Virus-associated glycosphingolipids in a recovered, virus-coexisting Emiliania huxleyi 2090-Rec culture

The culture 2090-Rec arose from Emiliania huxleyi strain CCMP2090 after it recovered from infection with the lytic virus EhV-201. The host cells keep dividing while virus is still produced, so host and virus coexist. Cells were collected by filtration during exponential growth without any virus being added. Their lipids were screened by liquid chromatography–mass spectrometry for glycosphingolipids that mark uninfected, susceptible and virus-infected cell states.

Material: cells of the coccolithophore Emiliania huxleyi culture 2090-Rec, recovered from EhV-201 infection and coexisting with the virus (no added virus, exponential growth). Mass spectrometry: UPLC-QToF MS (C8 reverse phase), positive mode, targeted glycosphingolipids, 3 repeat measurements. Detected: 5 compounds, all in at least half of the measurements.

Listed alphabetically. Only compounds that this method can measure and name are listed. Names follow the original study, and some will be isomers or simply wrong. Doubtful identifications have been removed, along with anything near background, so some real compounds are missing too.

- HexCer 17:0;O3/22:0;O
- HexCer 17:0;O3/22:1;O
- HexCer 17:0;O3/23:0;O
- HexCer 17:0;O3/24:0;O
- HexCer 17:0;O3/24:1;O

The species detected are hexosylceramides with a trihydroxylated C17 sphingoid base and a hydroxylated C22–C24 fatty acid, the hallmark of glycosphingolipids produced through the virus-encoded serine palmitoyltransferase. Because no virus was added, their presence points to actively infected cells within an otherwise growing population. This is a targeted panel of infection markers, not a survey of all cellular lipids. The three replicates are technical, so they do not capture variation between independent cultures.